Title: Jejunal metabolite changes in yak calves after enterotoxigenic Escherichia coli challenge

This comparison sets jejunal samples from yak calves (Bos grunniens) challenged with enterotoxigenic Escherichia coli (ETEC) against unchallenged calves. ETEC colonises the small intestine and secretes enterotoxins that drive fluid loss and diarrhoea, making it a major pathogen of young calves. Metabolites were surveyed by untargeted reverse-phase LC-MS/MS in positive and negative ion modes.

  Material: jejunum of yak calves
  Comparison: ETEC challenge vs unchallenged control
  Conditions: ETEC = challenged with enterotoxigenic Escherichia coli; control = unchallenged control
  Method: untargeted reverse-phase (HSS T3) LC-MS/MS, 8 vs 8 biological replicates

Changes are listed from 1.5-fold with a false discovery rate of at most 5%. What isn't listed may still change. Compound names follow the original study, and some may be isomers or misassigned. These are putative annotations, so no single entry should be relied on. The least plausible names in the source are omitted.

Of 294 compounds compared, 4 were higher and 11 lower in “ETEC” than in “control”.

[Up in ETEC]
Nicotinic acid: 3.8-fold, 8/8 agree; Thymidine: 2.2-fold, 8/8 agree; Azelaic acid: 1.6-fold, 8/8 agree; Glutamine: 1.5-fold, 8/8 agree.

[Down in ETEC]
Adenosine: 3.6-fold, 8/8 agree; Indole-3-propionic acid: 2.6-fold, 8/8 agree; Citrulline: 2.2-fold, 8/8 agree; CAR 14:1: 2-fold, 8/8 agree; 3-Methylhistidine: 1.8-fold, 8/8 agree; CAR 14:0: 1.8-fold, 8/8 agree; LPC 20:4: 1.7-fold, 8/8 agree; CAR 12:0: 1.7-fold, 8/8 agree; Ala-Ser: 1.7-fold, 8/8 agree; Indoxyl sulfate: 1.6-fold, 8/8 agree; CAR 16:1: 1.5-fold, 8/8 agree.

Several medium- to long-chain acylcarnitines (C12 to C16) are lower after challenge, along with adenosine and citrulline, an amino acid made largely by small-intestinal enterocytes. Nicotinic acid and thymidine are the largest increases. Indole-3-propionic acid and indoxyl sulfate, both products of gut-microbial tryptophan metabolism, are lower in challenged calves.